## Lung metabolites in chickens 24 hours after virulent Newcastle disease virus infection compared with mock-inoculated lungs

Specific-pathogen-free chickens were infected with the virulent Newcastle disease virus strain Herts/33 or mock-inoculated with PBS. Lungs were taken 24 hours after infection and profiled by untargeted HILIC LC-MS in negative ion mode. Newcastle disease virus is an avian paramyxovirus (avian orthoavulavirus 1) that causes acute respiratory and systemic disease in poultry, and the lung is one of its main sites of replication.

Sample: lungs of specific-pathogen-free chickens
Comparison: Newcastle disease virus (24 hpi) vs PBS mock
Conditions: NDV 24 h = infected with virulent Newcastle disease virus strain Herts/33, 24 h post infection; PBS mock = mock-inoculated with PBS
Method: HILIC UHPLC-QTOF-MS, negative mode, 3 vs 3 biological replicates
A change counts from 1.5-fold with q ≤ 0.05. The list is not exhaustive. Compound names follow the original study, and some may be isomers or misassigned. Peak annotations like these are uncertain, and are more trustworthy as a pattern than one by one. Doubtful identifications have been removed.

Of 86 compounds compared, 1 was higher and none lower in “NDV 24 h” than in “PBS mock”.

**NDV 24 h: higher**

| molecule | factor | replicates agreeing |
| --- | --- | --- |
| Glutaric acid | 2.1× | 3/3 |

Glutaric acid, an intermediate in lysine and tryptophan breakdown, is higher in infected lungs at 24 hours. Lung tissue holds blood, and infection-related inflammation may alter its blood and immune-cell content.